## Metabolites in LPS-restimulated human THP-1 macrophages after training with the cathelicidin analog DCATH-2 versus medium

DCATH-2 is an all-D-amino-acid version of chicken cathelicidin-2, a cationic host defense peptide, and is being tested for whether it can induce trained innate immunity. Trained immunity is a lasting change that makes innate cells respond more strongly to a later challenge. Human THP-1 monocytic leukemia cells were differentiated into macrophage-like cells with PMA. They were then exposed to 5 µM DCATH-2 or plain medium for 24 h, washed, rested for 3 days and restimulated with E. coli LPS for 24 h before intracellular metabolites were measured.

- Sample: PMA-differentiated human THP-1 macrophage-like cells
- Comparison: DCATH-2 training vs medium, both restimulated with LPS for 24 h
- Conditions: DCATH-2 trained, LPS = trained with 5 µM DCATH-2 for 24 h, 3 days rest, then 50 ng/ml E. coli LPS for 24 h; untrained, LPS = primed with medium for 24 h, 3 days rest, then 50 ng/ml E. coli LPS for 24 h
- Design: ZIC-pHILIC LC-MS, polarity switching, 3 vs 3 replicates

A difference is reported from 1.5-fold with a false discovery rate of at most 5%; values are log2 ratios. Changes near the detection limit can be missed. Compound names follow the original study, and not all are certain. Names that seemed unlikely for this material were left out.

Of 70 compounds compared, 4 were higher and none lower in “DCATH-2 trained, LPS” than in “untrained, LPS”.

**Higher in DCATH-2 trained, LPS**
CAR 18:1: +2.1, 3/3 agree; CAR 14:0: +2.0, 3/3 agree; Glyceraldehyde 3-phosphate: +1.2, 3/3 agree; CAR 16:0: +0.8, 3/3 agree.

Three long-chain or medium-chain acylcarnitines (C14:0, C16:0 and C18:1) are higher in the trained cells, together with glyceraldehyde 3-phosphate. Acylcarnitines are the form in which fatty acids are carried into mitochondria for oxidation, so their build-up is commonly read as fatty acids being used less by mitochondria. The three replicates per group are culture wells of a single cell line, derived from one individual, and not independent donors. THP-1 is a leukemia-derived line, and its PMA-induced macrophage-like state may not fully reflect primary macrophages.